## Cer 18:1;O2/14:0

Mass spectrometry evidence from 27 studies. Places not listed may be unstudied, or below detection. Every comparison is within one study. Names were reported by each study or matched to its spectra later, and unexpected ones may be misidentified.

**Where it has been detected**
blood plasma (Homo sapiens)  2 studies
A549 cells (Homo sapiens)  2 studies
HCT116 cells (Homo sapiens)  1 study
HONE-1 cells (Homo sapiens)  1 study
CEM-T4 cells (Homo sapiens)  1 study
Jurkat cells (Homo sapiens)  1 study
MOLT-4 cells (Homo sapiens)  1 study
ED cells (Homo sapiens)  1 study
MT-4 cells (Homo sapiens)  1 study
TL-Om1 cells (Homo sapiens)  1 study
HepG2 cells (Homo sapiens)  1 study
Huh7 cells (Homo sapiens)  1 study
colorectal tumor (Homo sapiens)  1 study
HK-2 cells (Homo sapiens)  1 study
NCI-H460 cells (Homo sapiens)  1 study
seminal plasma (Homo sapiens)  1 study
A549 cells (Homo sapiens with Alphainfluenzavirus influenzae)  1 study
786-O xenograft tumor (Homo sapiens with Mus musculus)  1 study
cortical organoids (Homo sapiens)  1 study
saliva (Homo sapiens)  1 study
urine (Homo sapiens)  1 study
blood serum (Homo sapiens)  1 study
AGS cells (Homo sapiens)  1 study
AGS cells (Homo sapiens with Human gammaherpesvirus 4)  1 study
PANC-1 cells (Homo sapiens)  1 study
SW1990 cells (Homo sapiens)  1 study
EO771 cells (Mus musculus)  1 study
cancer-associated adipocytes (Mus musculus)  1 study
skin (Mus musculus)  1 study
colon (Mus musculus)  1 study
C2C12 cells (Mus musculus)  1 study
liver (Mus musculus)  1 study
skeletal muscle satellite cells (Ovis aries)  1 study

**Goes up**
human AGS gastric carcinoma cells; C6-ceramide vs DMSO, uninfected cells: 4.3× (n=3)
human AGS gastric carcinoma cells; C6-ceramide vs DMSO, EBV-infected cells: 6.6× (n=3)
human Hep-G2 hepatoblastoma cells; mevastatin (2 h) vs DMSO vehicle: 1.6× (n=4)
human Huh7 hepatoma cells; SGMS1 knockout vs wild type: 1.9× (n=6)
liver of adult male C57BL/6J mice; high-fat diet vs standard diet, wild type: 4.7× (n=5)
liver of adult male C57BL/6J mice; high-fat diet vs standard diet, NQO1 transgenic: 4.9× (n=5)
human SW1990 pancreatic cancer cells; JTC801 (3.5 µM, 12 h) vs untreated: 1.8× (n=6)

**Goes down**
human AGS gastric carcinoma cells; Epstein-Barr virus infected vs uninfected, both untreated: 1.7× (n=3)
SV40 large T-immortalized mouse embryonic fibroblasts; A769662 (8 h) vs DMSO: 1.6× (n=3)
SV40 large T-immortalized mouse embryonic fibroblasts; A769662 plus erastin vs erastin alone (8 h): 1.5× (n=3)
SV40 large T-immortalized mouse embryonic fibroblasts; TOFA (8 h) vs DMSO: 1.5× (n=3)
SV40 large T-immortalized mouse embryonic fibroblasts; TOFA plus erastin vs erastin alone (8 h): 1.8× (n=3)
human HCT116 colorectal cancer cells; ECI2 overexpression vs negative control vector: 2× (n=3)